== Metabolite levels across three developmental stages of Dioscorea polystachya bulbils, positive-mode LC-MS ==

Chinese yam bulbils pass through initiation, expansion and maturation, accumulating starch as they grow into dormant propagules. Field-grown Tiegun yam bulbils were sampled at 70, 115 and about 175–180 days after planting, and equal-weight portions of frozen tissue were profiled by untargeted reversed-phase LC-MS in positive ion mode.

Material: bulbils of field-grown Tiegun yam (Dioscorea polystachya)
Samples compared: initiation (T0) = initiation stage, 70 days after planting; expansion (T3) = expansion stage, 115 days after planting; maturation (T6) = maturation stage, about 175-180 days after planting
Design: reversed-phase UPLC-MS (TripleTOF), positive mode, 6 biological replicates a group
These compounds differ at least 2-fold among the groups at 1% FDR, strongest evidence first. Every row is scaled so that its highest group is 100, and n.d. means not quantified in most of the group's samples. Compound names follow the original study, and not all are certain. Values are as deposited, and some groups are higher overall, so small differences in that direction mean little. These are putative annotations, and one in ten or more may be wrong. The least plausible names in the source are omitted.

Arg-Phe  initiation (T0) = 100, expansion (T3) = <1, maturation (T6) = <1
Dioscin  initiation (T0) = 100, expansion (T3) = 18, maturation (T6) = 2
His-Phe  initiation (T0) = 100, expansion (T3) = <1, maturation (T6) = <1
Gln-Phe  initiation (T0) = 100, expansion (T3) = 4, maturation (T6) = 2
Val-Gln  initiation (T0) = 100, expansion (T3) = 5, maturation (T6) = 3
Val-Trp  initiation (T0) = 100, expansion (T3) = 2, maturation (T6) = 3
Ala-Leu  initiation (T0) = 100, expansion (T3) = 14, maturation (T6) = 6
UMP  initiation (T0) = 100, expansion (T3) = 2, maturation (T6) = 2
Ser-Leu  initiation (T0) = 100, expansion (T3) = 14, maturation (T6) = 6
Val-Glu  initiation (T0) = 100, expansion (T3) = 19, maturation (T6) = 6
Thr-Phe  initiation (T0) = 100, expansion (T3) = 18, maturation (T6) = 6
Val-Val  initiation (T0) = 100, expansion (T3) = 20, maturation (T6) = 7
Glu-Leu  initiation (T0) = 100, expansion (T3) = 21, maturation (T6) = 7
Glu-Tyr  initiation (T0) = 100, expansion (T3) = 3, maturation (T6) = 3
Leu-Gly  initiation (T0) = 100, expansion (T3) = 1, maturation (T6) = 3
Pyroglutamic acid  initiation (T0) = 28, expansion (T3) = 100, maturation (T6) = 7
Ile-Pro  initiation (T0) = 100, expansion (T3) = 7, maturation (T6) = 4
Trp-Ser  initiation (T0) = 100, expansion (T3) = 4, maturation (T6) = 3
Deoxyadenosine  initiation (T0) = 100, expansion (T3) = 42, maturation (T6) = 6
Trp-Glu  initiation (T0) = 100, expansion (T3) = 3, maturation (T6) = 9
Trp-Ile  initiation (T0) = 100, expansion (T3) = 16, maturation (T6) = 8
Trp-Phe  initiation (T0) = 100, expansion (T3) = 9, maturation (T6) = 2
Ferulic acid  initiation (T0) = 100, expansion (T3) = 22, maturation (T6) = 8
Val-Pro  initiation (T0) = 100, expansion (T3) = 6, maturation (T6) = 5
Pheophorbide A  initiation (T0) = 100, expansion (T3) = 17, maturation (T6) = 5
Asp-Ile  initiation (T0) = 100, expansion (T3) = 14, maturation (T6) = 11
Tyr-Glu  initiation (T0) = 100, expansion (T3) = 6, maturation (T6) = 8
AMP  initiation (T0) = 100, expansion (T3) = 4, maturation (T6) = 9
Glu-Phe  initiation (T0) = 100, expansion (T3) = 10, maturation (T6) = 5
Syringic acid  initiation (T0) = 100, expansion (T3) = 14, maturation (T6) = 6
Trp-Thr  initiation (T0) = 100, expansion (T3) = 7, maturation (T6) = 21
Pipecolic acid  initiation (T0) = 11, expansion (T3) = 51, maturation (T6) = 100
Gly-Leu  initiation (T0) = 100, expansion (T3) = 14, maturation (T6) = 12
Leu-Ala  initiation (T0) = 100, expansion (T3) = 19, maturation (T6) = 7
LPC 18:1  initiation (T0) = 11, expansion (T3) = 100, maturation (T6) = 34
Sinapic acid  initiation (T0) = 100, expansion (T3) = 5, maturation (T6) = 6
Riboflavin  initiation (T0) = 100, expansion (T3) = 12, maturation (T6) = 11
Tyramine  initiation (T0) = 96, expansion (T3) = 100, maturation (T6) = 16
LPE 18:1  initiation (T0) = 16, expansion (T3) = 100, maturation (T6) = 64
Citric acid  initiation (T0) = 29, expansion (T3) = 78, maturation (T6) = 100
12-OPDA  initiation (T0) = 70, expansion (T3) = 100, maturation (T6) = 25
Glu-Glu  initiation (T0) = 37, expansion (T3) = 57, maturation (T6) = 100
5'-Methylthioadenosine  initiation (T0) = 80, expansion (T3) = 100, maturation (T6) = 36
Arginine  initiation (T0) = 44, expansion (T3) = 100, maturation (T6) = 42
LPC 18:2  initiation (T0) = 37, expansion (T3) = 100, maturation (T6) = 41
LPE 18:3  initiation (T0) = 21, expansion (T3) = 29, maturation (T6) = 100
LPE 18:2  initiation (T0) = 33, expansion (T3) = 82, maturation (T6) = 100
Hypoxanthine  initiation (T0) = 39, expansion (T3) = 100, maturation (T6) = 61
Trigonelline  initiation (T0) = 46, expansion (T3) = 92, maturation (T6) = 100
Jasmonic acid  initiation (T0) = 28, expansion (T3) = 100, maturation (T6) = 76

The majority of compounds, notably many dipeptides, UMP, AMP and dioscin, are highest at initiation and fall sharply afterwards. LPC 18:1, LPC 18:2, LPE 18:1, jasmonic acid and its precursor 12-OPDA peak at expansion, whereas pipecolic acid, citric acid, LPE 18:2, LPE 18:3 and Glu-Glu are highest at maturation. Because sampling was by tissue weight, starch accumulation in older bulbils may dilute many metabolites.